== Control-diet rat liver grafts 7 days after transplantation versus before (negative-ion LC-MS) ==

Livers from male Lewis rats fed a methionine- and choline-sufficient control diet were transplanted orthotopically into normally fed Lewis recipients. Graft tissue sampled 7 days after transplantation is compared with the same kind of graft sampled at the start of cold ischemia before transplantation. The comparison captures the effects of ischemia-reperfusion, surgery and early regeneration on the graft's metabolites.

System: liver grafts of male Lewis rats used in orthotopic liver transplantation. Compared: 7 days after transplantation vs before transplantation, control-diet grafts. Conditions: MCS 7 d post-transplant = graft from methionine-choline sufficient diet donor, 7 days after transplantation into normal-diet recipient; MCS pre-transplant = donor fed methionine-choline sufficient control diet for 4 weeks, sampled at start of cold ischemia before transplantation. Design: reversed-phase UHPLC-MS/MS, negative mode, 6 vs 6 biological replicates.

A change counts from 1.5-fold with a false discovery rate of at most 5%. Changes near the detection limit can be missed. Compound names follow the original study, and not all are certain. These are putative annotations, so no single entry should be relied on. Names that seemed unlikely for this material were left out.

Of 91 compounds tested, 2 were higher and 2 lower in “MCS 7 d post-transplant” than in “MCS pre-transplant”.

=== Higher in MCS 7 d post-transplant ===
- Hypotaurine [6.3-fold, 6/6 agree, q=0.02]
- Taurine [5-fold, 6/6 agree, q=0.004]

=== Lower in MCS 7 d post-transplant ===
- Indolelactic acid [5.1-fold, 6/6 agree, q=6e-05]
- FA 20:2 [2.1-fold, 6/6 agree, q=0.01]

Hypotaurine and its oxidation product taurine both rise after transplantation, pointing to the cysteine-to-taurine branch of sulfur amino acid metabolism. A graft one week after surgery also contains recipient blood and infiltrating immune cells, which contribute to its metabolite content.